## DIMBOA

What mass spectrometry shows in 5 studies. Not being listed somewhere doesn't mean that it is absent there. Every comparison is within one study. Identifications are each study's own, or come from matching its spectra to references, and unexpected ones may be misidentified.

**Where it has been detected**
* feces (Felis catus); 1 study
* cecal contents (Mus musculus); 1 study
* shoot (Secale cereale); 1 study
* leaf (Triticum aestivum); 1 study
* leaf (Zea mays); 1 study